# Small polar metabolites in fasting human blood plasma, negative-ion HILIC LC-MS

Plasma was separated by gentle centrifugation of heparinised venous blood, collected at 9:00 from adult volunteers after an overnight fast. It was extracted in cold methanol and analysed by hydrophilic-interaction LC-MS on an Orbitrap instrument in negative-ion mode.

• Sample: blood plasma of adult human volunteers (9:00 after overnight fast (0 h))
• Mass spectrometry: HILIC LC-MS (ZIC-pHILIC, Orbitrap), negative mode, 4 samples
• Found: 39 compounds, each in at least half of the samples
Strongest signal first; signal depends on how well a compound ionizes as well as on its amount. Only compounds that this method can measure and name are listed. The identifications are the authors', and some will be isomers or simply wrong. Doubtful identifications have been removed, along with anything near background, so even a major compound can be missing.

• Uric acid
• Glucose
• Glutamine
• 1,5-Anhydroglucitol
• Taurine
• Leucine
• Citric acid
• Isoleucine
• Glycochenodeoxycholic acid
• Chenodeoxycholic acid
• Valine
• Indoxyl sulfate
• Creatinine
• Lysine
• Threonine
• Glutamic acid
• Proline
• Methionine
• Asparagine
• Ornithine
• Gluconic acid
• Serine
• Glyceric acid
• Uridine
• Malic acid
• myo-Inositol
• 2-Oxoglutaric acid
• Citramalic acid
• Aspartic acid
• Succinic acid
• UDP-N-acetylglucosamine
• Glycerol 2-phosphate
• N-Acetylaspartic acid
• Xanthine
• Quinolinic acid
• UTP
• UDP-glucuronic acid
• GMP
• Sedoheptulose 7-phosphate

Uric acid, glucose, glutamine and 1,5-anhydroglucitol lead the list. 1,5-Anhydroglucitol is a dietary polyol whose blood level falls when glucose spills into the urine. The conjugated bile acid glycochenodeoxycholic acid and the gut-microbial product indoxyl sulfate are also prominent.